Title: Metabolites in portal vein serum of mice with Western diet-induced steatohepatitis

Mice were fed a Western diet to induce metabolic dysfunction-associated steatohepatitis (MASH) and kept under a normal light cycle. Blood was drawn from the portal vein, which carries blood from the intestine to the liver, so it holds gut-derived compounds such as bile acids and microbial products before the liver processes them. Serum metabolites were surveyed by untargeted reverse-phase LC-MS.

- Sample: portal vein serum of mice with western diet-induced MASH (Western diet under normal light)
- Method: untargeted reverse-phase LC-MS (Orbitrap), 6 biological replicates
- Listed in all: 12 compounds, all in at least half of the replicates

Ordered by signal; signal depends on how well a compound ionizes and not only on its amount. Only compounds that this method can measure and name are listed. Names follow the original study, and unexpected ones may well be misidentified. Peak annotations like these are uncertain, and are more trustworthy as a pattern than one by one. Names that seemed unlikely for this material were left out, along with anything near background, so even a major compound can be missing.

- PC 16:0_18:1
- PC 16:1_18:1
- Lauric acid
- Arachidonic acid
- Pantothenic acid
- 7-Ketolithocholic acid
- LPC 15:0
- Uridine
- Cholic acid
- 3,7-Dihydroxy-12-oxocholanoic acid
- Spermidine
- Indolelactic acid

Phosphatidylcholines and free fatty acids such as lauric and arachidonic acid rank highest. Several bile acids are also detected, including cholic acid and 7-ketolithocholic acid, consistent with the portal circulation's link to the gut.